== Faecal anionic metabolites in mice given an oral antibiotic cocktail compared with untreated mice ==

Male C57BL/6 mice from three breeders were given ampicillin, neomycin, metronidazole and vancomycin in their drinking water for three days, a combination that depletes most gut bacteria. Faeces were then compared with those of untreated mice from the same breeders. Organic acids and other anions were measured by capillary electrophoresis–mass spectrometry.

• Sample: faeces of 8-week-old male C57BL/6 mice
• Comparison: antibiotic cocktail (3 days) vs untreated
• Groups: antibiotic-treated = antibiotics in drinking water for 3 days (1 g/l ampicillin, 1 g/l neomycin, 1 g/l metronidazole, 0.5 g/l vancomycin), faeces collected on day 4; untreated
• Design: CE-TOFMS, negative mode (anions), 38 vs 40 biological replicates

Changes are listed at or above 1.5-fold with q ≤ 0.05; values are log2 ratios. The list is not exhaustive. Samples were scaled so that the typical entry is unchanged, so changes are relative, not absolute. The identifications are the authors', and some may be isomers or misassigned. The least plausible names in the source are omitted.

Of 37 compounds compared, 6 were higher and 7 lower in “antibiotic-treated” than in “untreated”.

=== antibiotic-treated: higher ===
Taurocholic acid: +4.6, 33/33 agree, q=3e-06; Succinic acid: +4.1, 37/37 agree, q=3e-15; Lactic acid: +2.5, 35/38 agree, q=2e-11; Pyroglutamic acid: +2.3, 32/34 agree, q=6e-13; 2-Hydroxyisocaproic acid: +1.3, 34/34 agree, q=2e-06; 5-Methoxyindoleacetic acid: +0.9, 10/11 agree, q=0.04.

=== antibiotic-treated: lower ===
Isobutyric acid: -3.1, 28/28 agree, q=3e-15; Desaminotyrosine: -1.7, 21/22 agree, q=2e-08; Glucose 6-phosphate: -1.7, 2/2 agree, q=0.03; Glucose 1-phosphate: -1.3, 3/3 agree, q=0.03; Glyceric acid: -1.3, 35/38 agree, q=1e-10; Isovaleric acid: -1.3, 27/29 agree, q=5e-10; Xanthine: -1.1, 9/9 agree, q=1e-06.

Taurocholic acid shows the largest rise, as expected when the bacteria that deconjugate bile acids are lost. The branched-chain fatty acids isobutyric and isovaleric acid fall, as does desaminotyrosine, all of which bacteria make from amino acids. Succinate and lactate rise; gut bacteria normally consume these fermentation intermediates by cross-feeding.